== Serum metabolites of lactating Holstein cows compared with heifers under spring conditions (untargeted LC-MS, positive mode) ==

Serum was taken by tail-vein puncture in April, when the temperature-humidity index was low, from lactating Holstein cows of about 41 months and from heifers of about 16.5 months on the same farm. Metabolites were profiled by untargeted reverse-phase UHPLC-MS/MS in positive ionisation mode. The two groups differ not only in lactation but also in age and reproductive state, and lactating cows usually receive a different, more energy-dense ration than heifers.

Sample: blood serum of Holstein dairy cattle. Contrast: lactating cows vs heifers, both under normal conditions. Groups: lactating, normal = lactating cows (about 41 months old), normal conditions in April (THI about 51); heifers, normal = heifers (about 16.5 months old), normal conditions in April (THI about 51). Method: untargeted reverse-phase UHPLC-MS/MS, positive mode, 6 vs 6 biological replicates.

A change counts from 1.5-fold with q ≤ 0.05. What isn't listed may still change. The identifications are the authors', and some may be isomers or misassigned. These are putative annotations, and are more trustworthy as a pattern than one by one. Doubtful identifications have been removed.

Of 46 compounds compared, 6 were higher and 7 lower in “lactating, normal” than in “heifers, normal”.

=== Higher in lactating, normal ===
Equol: 3.1-fold, 6/6 agree, q=5e-06
Pipecolic acid: 2.2-fold, 6/6 agree, q=0.004
LPC 18:3: 2.2-fold, 6/6 agree, q=0.0006
DG 18:1_18:2: 2.1-fold, 6/6 agree, q=0.05
Cytidine: 1.8-fold, 6/6 agree, q=0.02
DG 18:0_18:1: 1.8-fold, 6/6 agree, q=0.02

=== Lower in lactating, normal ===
Betaine: 3.6-fold, 6/6 agree, q=4e-05
CAR 10:0: 2.7-fold, 6/6 agree, q=0.003
CAR 2:0: 2.4-fold, 6/6 agree, q=0.006
Indolelactic acid: 2.3-fold, 6/6 agree, q=0.004
CAR 16:1: 1.8-fold, 5/6 agree, q=0.05
Progesterone: 1.6-fold, 6/6 agree, q=0.02
CAR 6:0: 1.5-fold, 6/6 agree, q=0.02

Several acylcarnitines of short, medium and long chain length (CAR 2:0, 6:0, 10:0, 16:1) are lower in the lactating cows, while two diacylglycerols and LPC 18:3 are higher. Equol, an isoflavone product formed by gut microbes from plant compounds in the feed, is the largest increase, so part of this contrast likely reflects differences in ration rather than lactation itself. Age and physiological stage differ along with milk production, so the contrast cannot be credited to lactation alone.